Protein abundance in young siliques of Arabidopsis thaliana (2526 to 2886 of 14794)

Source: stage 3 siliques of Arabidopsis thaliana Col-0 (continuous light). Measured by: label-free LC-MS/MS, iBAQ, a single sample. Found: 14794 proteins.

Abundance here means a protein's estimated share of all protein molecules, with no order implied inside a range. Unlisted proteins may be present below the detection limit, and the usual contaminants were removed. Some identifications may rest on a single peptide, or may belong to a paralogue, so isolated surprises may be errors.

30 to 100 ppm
symbol,protein
AATP2,"ADP,ATP carrier protein 2, chloroplastic"
ABCB2,ABC transporter B family member 2
ABCI7,"Protein ABCI7, chloroplastic"
ACP3,"Acyl carrier protein 3, chloroplastic"
AGD5,ADP-ribosylation factor GTPase-activating protein AGD5
AIG2B,Protein AIG2 B
AKR4C8,Aldo-keto reductase family 4 member C8
AL3,PHD finger protein ALFIN-LIKE 3
AL7,PHD finger protein ALFIN-LIKE 7
AMPD,AMP deaminase
APL2,"Glucose-1-phosphate adenylyltransferase large subunit 2, chloroplastic"
APL3,"Glucose-1-phosphate adenylyltransferase large subunit 3, chloroplastic"
ARAC10,Rac-like GTP-binding protein ARAC10
ARF8,Auxin response factor 8
ASN3,Asparagine synthetase [glutamine-hydrolyzing] 3
At1g01080,RNA-binding (RRM/RBD/RNP motifs) family protein
At1g08160,Uncharacterized protein At1g08160
At1g08370,mRNA-decapping enzyme-like protein
At1g10310,NADPH-dependent pterin aldehyde reductase
At1g10510,Emb2004
At1g10640,Polygalacturonase
At1g14010,Transmembrane emp24 domain-containing protein p24delta7
At1g16870,Small ribosomal subunit protein mS29
At1g17220,"Translation initiation factor IF-2, chloroplastic"
At1g18250,Thaumatin-like protein
At1g20680,Transport/golgi organization-like protein (DUF833)
At1g21850,Sks8
At1g22200,Endoplasmic reticulum vesicle transporter protein
At1g23100,Protein groES
At1g26690,Transmembrane emp24 domain-containing protein p24delta9
At1g27190,Probable inactive receptor kinase At1g27190
At1g27530,Ubiquitin-fold modifier-conjugating enzyme 1
At1g28350,"Tyrosine--tRNA ligase 2, cytoplasmic"
At1g30880,Uncharacterized protein
At1g31160,HINT 2
At1g31730,AP-4 complex subunit epsilon
At1g33490,E3 ubiquitin-protein ligase
AT1G45688,
At1g49140,NADH dehydrogenase [ubiquinone] 1 beta subcomplex subunit 10-A
At1g51160,Trafficking protein particle complex subunit
At1g52510,(thale cress) hypothetical protein
AT1G56050,
At1g64760,"Glucan endo-1,3-beta-glucosidase 8"
At1g64880,S5 DRBM domain-containing protein
At1g66250,"Glucan endo-1,3-beta-glucosidase 2"
At1g66850,Bifunctional inhibitor/plant lipid transfer protein/seed storage helical domain-containing protein
At1g69030,BSD domain-containing protein
At1g70650,Uncharacterized protein
At1g72880,AT1G72880 protein
At1g78040,Pollen Ole e 1 allergen and extensin family protein
At1g78820,EP1-like glycoprotein 1
At2g01630,"Glucan endo-1,3-beta-glucosidase 3"
At2g03420,Uncharacterized protein At2g03420
At2g05790,"glucan endo-1,3-beta-D-glucosidase"
At2g07360,Uncharacterized protein At2g07360
At2g17340,Damage-control phosphatase At2g17340
At2g18510,Splicing factor 3B subunit 4
At2g20690,Riboflavin synthase
At2g25430,Putative clathrin assembly protein At2g25430
At2g26730,Probable inactive receptor kinase At2g26730
At2g30695,peptidylprolyl isomerase
At2g35410,Putative chloroplast RNA binding protein
At2g35820,Uncharacterized protein At2g35820
At2g37690,phosphoribosylaminoimidazole carboxylase
At2g38710,Uncharacterized protein At2g38710
At2g38770,Uncharacterized protein At2g38770
At2g39795,"Uncharacterized protein At2g39795, mitochondrial"
At2g42310,Uncharacterized protein
At2g43610,Endochitinase At2g43610
At2g44310,(thale cress) hypothetical protein
At2g45180,At2g45180
At3g03980,"NADPH-dependent aldehyde reductase-like protein, chloroplastic"
At3g04830,ER membrane protein complex subunit 2
AT3G05000,
At3g07010,Probable pectate lyase 8
AT3G07750,
At3g09350,Fes1A
At3g10570,Putative cytochrome p450
AT3G11070,
At3g12345,(thale cress) hypothetical protein
At3g13160,Small ribosomal subunit protein mS79 (rPPR3b)
At3g15020,"Malate dehydrogenase 2, mitochondrial"
At3g15260,Probable protein phosphatase 2C 39
At3g16150,Probable isoaspartyl peptidase/L-asparaginase 2
AT3G17150,
At3g19010,Fe2OG dioxygenase domain-containing protein
At3g22860,Eukaryotic translation initiation factor 3 subunit C
At3g26140,Cellulase (Glycosyl hydrolase family 5) protein
At3g27200,At3g27200
At3g27230,At3g27230
At3g28790,DUF1216 domain-containing protein
At3g32930,"6,7-dimethyl-8-ribityllumazine synthase"
At3g47590,Alpha/beta-Hydrolases superfamily protein
At3g48460,GDSL esterase/lipase At3g48460
At3g52610,GATA zinc finger protein
At3g53560,Uncharacterized protein
At3g55140,Pectate lyase
At3g57990,Uncharacterized protein
At3g58660,(thale cress) hypothetical protein
At3g61870,Plant/protein
At4g00090,AT4g00090/F6N15_8
At4g04200,Signal peptidase complex subunit 2
At4g08310,AT4G08310 protein
At4g08350,Putative transcription elongation factor SPT5 homolog 1
At4g09750,NAD(P)-binding Rossmann-fold superfamily protein
At4g15770,At4g15770
AT4G16060,
At4g16800,"Probable enoyl-CoA hydratase 2, mitochondrial"
At4g18810,NAD(P)-binding Rossmann-fold superfamily protein
At4g20830,Berberine bridge enzyme-like 19
AT4G22720,
At4g23760,CHCH domain-containing protein
At4g26620,Sucrase-like protein
At4g27700,"Rhodanese-like domain-containing protein 14, chloroplastic"
At4g31790,Probable diphthine methyl ester synthase
At4g32130,ER membrane protein complex subunit 7 homolog
At4g33360,Uncharacterized protein At4g33360
At4g36750,Probable NAD(P)H dehydrogenase (quinone) FQR1-like 2
At4g38040,AT4G38040 protein
At4g39510,(thale cress) hypothetical protein
At5g01010,Uncharacterized protein At5g01010
At5g02540,NAD(P)-binding Rossmann-fold superfamily protein
At5g03345,Membrane magnesium transporter
At5g03460,(thale cress) hypothetical protein
At5g04600,(thale cress) hypothetical protein
At5g13560,At5g13560
At5g14260,Uncharacterized protein At5g14260
AT5G17070,
At5g19580,Uncharacterized protein
At5g19860,Uncharacterized protein
At5g22020,At5g22020
At5g23250,"Succinate--CoA ligase [ADP-forming] subunit alpha-2, mitochondrial"
At5g23400,(thale cress) hypothetical protein
At5g27450,Mevalonate kinase
At5g42220,AT5g42220/K5J14_2
AT5G44020,
At5g53070,Large ribosomal subunit protein bL9c
At5g53850,Probable bifunctional methylthioribulose-1-phosphate dehydratase/enolase-phosphatase E1
At5g57460,AT5G57460 protein
At5g58090,"Glucan endo-1,3-beta-glucosidase 6"
At5g58110,AT5g58110/k21l19_90
At5g61720,DUF1216 domain-containing protein
At5g61970,Signal recognition particle subunit SRP68
At5g64270,Nuclear protein-like
ATG3,Autophagy-related protein 3
ATS3A,Embryo-specific protein ATS3A
BCAT5,"Branched-chain-amino-acid aminotransferase 5, chloroplastic"
BETAA-AD,Beta-adaptin-like protein A
BFRUCT3,"Acid beta-fructofuranosidase 3, vacuolar"
BIG3,Brefeldin A-inhibited guanine nucleotide-exchange protein 3
BOLA4,"Protein BOLA4, chloroplastic/mitochondrial"
BXL5,Probable beta-D-xylosidase 5
C50,Chaperone protein dnaJ 50
CAND7,Protein CANDIDATE G-PROTEIN COUPLED RECEPTOR 7
CAS1,Cycloartenol synthase
CB5-A,Cytochrome b5 isoform A
CBSX1,"CBS domain-containing protein CBSX1, chloroplastic"
CCS,"Copper chaperone for superoxide dismutase, chloroplastic/cytosolic"
CDKA-1,Cyclin-dependent kinase A-1
CESA3,Cellulose synthase A catalytic subunit 3 [UDP-forming]
COB,Protein COBRA
COX1,Cytochrome c oxidase subunit 1
CPK21,Calcium-dependent protein kinase 21
CRT3,Calreticulin-3
CRWN4,Protein CROWDED NUCLEI 4
CSI1,Protein CELLULOSE SYNTHASE INTERACTIVE 1
CSN2,COP9 signalosome complex subunit 2
CSN4,COP9 signalosome complex subunit 4
CSP1,Cold shock protein 1
CYC1-2,"Cytochrome c1 2, heme protein, mitochondrial"
CYP86C1,
CYP97A3,"Protein LUTEIN DEFICIENT 5, chloroplastic"
CYSD1,Bifunctional L-3-cyanoalanine synthase/cysteine synthase D1
DAAT,"D-amino-acid transaminase, chloroplastic"
DCI1,"Delta(3,5)-Delta(2,4)-dienoyl-CoA isomerase, peroxisomal"
DEGP7,Protease Do-like 7
DEK2,DEK domain-containing chromatin-associated protein 2
DGD2,"Digalactosyldiacylglycerol synthase 2, chloroplastic"
DHDPS2,"4-hydroxy-tetrahydrodipicolinate synthase 2, chloroplastic"
ECI2,"Enoyl-CoA delta isomerase 2, peroxisomal"
EIF(ISO)4G1,Eukaryotic translation initiation factor isoform 4G-1
EMB1187,Probable ethanolamine kinase
EMB86,"Alanine--tRNA ligase, chloroplastic/mitochondrial"
EPSIN1,Clathrin interactor EPSIN 1
ERABP1,Auxin-binding protein 1
ETFA,"Electron transfer flavoprotein subunit alpha, mitochondrial"
FACE1,CAAX prenyl protease 1 homolog
FAD7,"sn-2 acyl-lipid omega-3 desaturase (ferredoxin), chloroplastic"
FATA,"Oleoyl-acyl carrier protein thioesterase 1, chloroplastic"
FATA2,"Oleoyl-acyl carrier protein thioesterase 2, chloroplastic"
FDC2,"Ferredoxin C 2, chloroplastic"
FHIT,Bifunctional bis(5'-adenosyl)-triphosphatase/adenylylsulfatase FHIT
FIP37,FKBP12-interacting protein of 37 kDa
FKBP19,"Peptidyl-prolyl cis-trans isomerase FKBP19, chloroplastic"
FKBP53,Peptidyl-prolyl cis-trans isomerase FKBP53
FLN2,"Fructokinase-like 2, chloroplastic"
FUC95A,Alpha-L-fucosidase 2
GAE6,UDP-glucuronate 4-epimerase 6
GAUT1,Polygalacturonate 4-alpha-galacturonosyltransferase
GAUT8,Galacturonosyltransferase 8
GC6,Golgin candidate 6
GGPPS1,"Heterodimeric geranylgeranyl pyrophosphate synthase large subunit 1, chloroplastic"
GGR,"Heterodimeric geranylgeranyl pyrophosphate synthase small subunit, chloroplastic"
GIP1,GBF-interacting protein 1
GLCNAC1PUT1,UDP-N-acetylglucosamine diphosphorylase 1
GLX2-4,"Probable hydroxyacylglutathione hydrolase 2, chloroplastic"
GSTT1,Glutathione S-transferase T1
HCF244,"Protein HIGH CHLOROPHYLL FLUORESCENCE PHENOTYPE 244, chloroplastic"
HEXO1,Beta-hexosaminidase 1
HISN1A,"ATP phosphoribosyltransferase 1, chloroplastic"
HPAT1,Hydroxyproline O-arabinosyltransferase 1
HSP70-15,Heat shock 70 kDa protein 15
HXK2,Hexokinase-2
I-2,Protein phosphatase inhibitor 2
IF3-2,"Translation initiation factor IF3-2, chloroplastic"
ILA,Protein ILITYHIA
IMPA4,Importin subunit alpha-4
IMPA6,Importin subunit alpha-6
IQD28,Protein IQ-DOMAIN 28
ISPF,"2-C-methyl-D-erythritol 2,4-cyclodiphosphate synthase, chloroplastic"
KAT1,"3-ketoacyl-CoA thiolase 1, peroxisomal"
KTI5,Kunitz trypsin inhibitor 5
LFR,Armadillo repeat-containing protein LFR
LIL3.1,"Light-harvesting complex-like protein 3 isotype 1, chloroplastic"
LRR1,Leucine-rich repeat protein 1
LSM8,Sm-like protein LSM8
LUH,Transcriptional corepressor LEUNIG_HOMOLOG
LYM2,LysM domain-containing GPI-anchored protein 2
LYM3,LysM domain-containing GPI-anchored protein 3
MBF1A,Multiprotein-bridging factor 1a
MCM2,DNA replication licensing factor MCM2
MCM5,DNA replication licensing factor MCM5
MEFG2,"Elongation factor G-2, mitochondrial"
MORF1,"Multiple organellar RNA editing factor 1, mitochondrial"
NAT6,Nucleobase-ascorbate transporter 6
NFD3,Small ribosomal subunit protein uS11m
NFYB2,Nuclear transcription factor Y subunit B-2
NFYC1,Nuclear transcription factor Y subunit C-1
NIFU4,"NifU-like protein 4, mitochondrial"
NIT3,Nitrilase 3
NLP2,"Deaminated glutathione amidase, chloroplastic/cytosolic"
NOP2A,25S rRNA (cytosine-C(5))-methyltransferase NOP2A
NPSN13,Novel plant SNARE 13
NQR,
NRP2,NAP1-related protein 2
NSN1,Guanine nucleotide-binding protein-like NSN1
NTR1,"Thioredoxin reductase 1, mitochondrial"
NUA,Nuclear-pore anchor
NUP93A,Nuclear pore complex protein NUP93A
OEP64,"Outer envelope protein 64, chloroplastic"
OEP7,Outer envelope membrane protein 7
P4H10,Probable prolyl 4-hydroxylase 10
P4H5,Prolyl 4-hydroxylase 5
PAE3,Pectin acetylesterase 3
PAP10,Purple acid phosphatase 10
PAP13,"Probable plastid-lipid-associated protein 13, chloroplastic"
PBL11,Probable serine/threonine-protein kinase PBL11
PCK2,Phosphoenolpyruvate carboxykinase (ATP) 2
PDF1B,"Peptide deformylase 1B, chloroplastic/mitochondrial"
PDIL5-1,Protein disulfide-isomerase 5-1
PDS,"15-cis-phytoene desaturase, chloroplastic/chromoplastic"
PDS5C,Sister chromatid cohesion protein PDS5 homolog C
PER32,Peroxidase 32
PER52,Peroxidase 52
PERK1,Proline-rich receptor-like protein kinase PERK1
PEX11C,Peroxisomal membrane protein 11C
PEX11D,Peroxisomal membrane protein 11D
PEX14,Peroxisomal membrane protein PEX14
PFD1,Prefoldin subunit 1
PGD1,"6-phosphogluconate dehydrogenase, decarboxylating 1, chloroplastic"
PIP1-5,Probable aquaporin PIP1-5
PLA2-ALPHA,Phospholipase A2-alpha
PME1,Pectinesterase 1
PME18,Pectinesterase/pectinesterase inhibitor 18
PNSB2,"Photosynthetic NDH subunit of subcomplex B 2, chloroplastic"
PP16-2,16 kDa phloem protein 2
PP2A1,Serine/threonine-protein phosphatase PP2A-1 catalytic subunit
PP2AB1,Serine/threonine protein phosphatase 2A 55 kDa regulatory subunit B alpha isoform
PPD1,"PsbP domain-containing protein 1, chloroplastic"
PRF4,Profilin-4
PSAT2,"Phosphoserine aminotransferase 2, chloroplastic"
PTAC10,Protein PLASTID TRANSCRIPTIONALLY ACTIVE 10
PTAC12,"Protein PLASTID TRANSCRIPTIONALLY ACTIVE 12, chloroplastic"
PTI12,PTI1-like tyrosine-protein kinase 2
PUB1,Probable ubiquitin conjugation factor E4
PUMPKIN,"Uridylate kinase PUMPKIN, chloroplastic"
PUR2,"Phosphoribosylamine--glycine ligase, chloroplastic"
PUX1,Plant UBX domain-containing protein 1
PXG5,Probable peroxygenase 5
RABA2A,Ras-related protein RABA2a
RABD1,Ras-related protein RABD1
RBP47A,Polyadenylate-binding protein RBP47A
RBX1A,RING-box protein 1a
REC1,Protein REDUCED CHLOROPLAST COVERAGE 1
RER2,"Protein RETICULATA-RELATED 2, chloroplastic"
RFC4,Replication factor C subunit 4
RFS2,Probable galactinol--sucrose galactosyltransferase 2
RH7,DEAD-box ATP-dependent RNA helicase 7
RNJ,Ribonuclease J
RNP1,Heterogeneous nuclear ribonucleoprotein 1
RNS1,Ribonuclease 1
RPA3A,Replication protein A 14 kDa subunit A
rpl32,Large ribosomal subunit protein bL32c
RPN13,26S proteasome regulatory subunit RPN13
RPN1B,26S proteasome non-ATPase regulatory subunit 2 homolog B
RPS9M,Small ribosomal subunit protein uS9m
RS2Z33,Serine/arginine-rich splicing factor RS2Z33
RZ1C,Glycine-rich RNA-binding protein RZ1C
SAL3,"Probable 3'(2'),5'-bisphosphate nucleotidase 3"
SBP2,Selenium-binding protein 2
SC35,Serine/arginine-rich splicing factor SC35
SCAR4,Protein SCAR4
SCL30,Serine/arginine-rich SC35-like splicing factor SCL30
SCPL24,Serine carboxypeptidase 24
SCPL45,Serine carboxypeptidase-like 45
SCPL47,Serine carboxypeptidase-like 47
SCPL50,Serine carboxypeptidase-like 50
SDC,Serine decarboxylase
SEC221,25.3 kDa vesicle transport protein SEC22-1
SEOA,Protein SIEVE ELEMENT OCCLUSION A
SEP3,Developmental protein SEPALLATA 3
SF1,Splicing factor-like protein 1
SMU1,Suppressor of mec-8 and unc-52 protein homolog 1
SRK2A,Serine/threonine-protein kinase SRK2A
SSL12,Protein STRICTOSIDINE SYNTHASE-LIKE 12
STP1,Sugar transport protein 1
SUFE1,"SufE-like protein 1, chloroplastic/mitochondrial"
TATB,"Sec-independent protein translocase protein TATB, chloroplastic"
TET6,Tetraspanin-6
TET7,Tetraspanin-7
TET8,Tetraspanin-8
TFIIB1,Transcription initiation factor IIB-1
TGD5,"Protein TRIGALACTOSYLDIACYLGLYCEROL 5, chloroplastic"
TIC100,Protein TIC 100
TIC214,Protein TIC 214
TIC22,"Protein TIC 22, chloroplastic"
TIM17-2,Mitochondrial import inner membrane translocase subunit TIM17-2
TOL1,TOM1-like protein 1
TPR2,
TRE1,Trehalase
TRN1,Transportin-1
TSB1,"Tryptophan synthase beta chain 1, chloroplastic"
U2AF65B,Splicing factor U2af large subunit B
UBC3,Ubiquitin-conjugating enzyme E2 3
UCH2,Ubiquitin carboxyl-terminal hydrolase 2
UGGT,UDP-glucose:glycoprotein glucosyltransferase
UGT74B1,UDP-glycosyltransferase 74B1
UGT75C1,UDP-glycosyltransferase 75C1
UGT86A2,UDP-glycosyltransferase 86A2
URH2,Probable uridine nucleosidase 2
VEP1,"3-oxo-Delta(4,5)-steroid 5-beta-reductase"
VHA-c''1,V-type proton ATPase subunit c''1
VIK,Serine/threonine-protein kinase VIK
VIP3,WD repeat-containing protein VIP3
VLN4,Villin-4
VTE4,"Tocopherol O-methyltransferase, chloroplastic"
XCT,Protein XAP5 CIRCADIAN TIMEKEEPER
XXT2,Xyloglucan 6-xylosyltransferase 2
XXT5,Probable xyloglucan 6-xylosyltransferase 5
ycf4,Photosystem I assembly protein Ycf4
YCF54,"Protein YCF54, chloroplastic"